# Dopamine

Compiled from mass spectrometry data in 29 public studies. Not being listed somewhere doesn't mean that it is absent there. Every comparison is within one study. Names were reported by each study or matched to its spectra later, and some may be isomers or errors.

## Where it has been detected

* urine (Homo sapiens)	4 studies
* feces (Homo sapiens)	3 studies
* brain (Mus musculus)	3 studies
* feces (Mus musculus)	2 studies
* salivary gland (Aedes aegypti)	1 study
* seed (Amaranthus caudatus)	1 study
* leaf (Amaranthus cruentus)	1 study
* seed (Amaranthus hypochondriacus)	1 study
* hindgut (Apis mellifera)	1 study
* abdomen (Apis mellifera)	1 study
* hemolymph (Apis mellifera)	1 study
* taproot (Beta vulgaris)	1 study
* carcass (Drosophila melanogaster)	1 study
* bone marrow plasma (Macaca fascicularis with Plasmodium knowlesi)	1 study
* leaf (Macleaya cordata)	1 study
* stem (Macleaya cordata)	1 study
* colon (Mus musculus)	1 study
* visceral white adipose tissue (Mus musculus)	1 study
* hepatopancreas (Penaeus vannamei)	1 study
* intestine (Seriola dumerili)	1 study
* leaf (Solanum tuberosum)	1 study
* larva (Thitarodes xiaojinensis with Ophiocordyceps sinensis)	1 study

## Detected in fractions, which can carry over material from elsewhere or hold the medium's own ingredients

* neurovascular unit-on-a-chip, culture medium (Homo sapiens)	1 study

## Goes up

* cultivar Emerald Tassels vs Coral Fountain — leaves of 2-month-old greenhouse-grown Amaranthus caudatus plants — 1.6x (n=3)
* cultivar Hopi Red Dye vs Golden Giant — leaves of 2-month-old greenhouse-grown Amaranthus cruentus plants — 4.9x (n=3)
* cultivar Hopi Red Dye vs Golden Giant — mature grains of Amaranthus cruentus — 3.9x (n=3)

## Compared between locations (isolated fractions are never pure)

* striatum vs cortex, saline controls — Rattus norvegicus — 9.2x higher (n=5)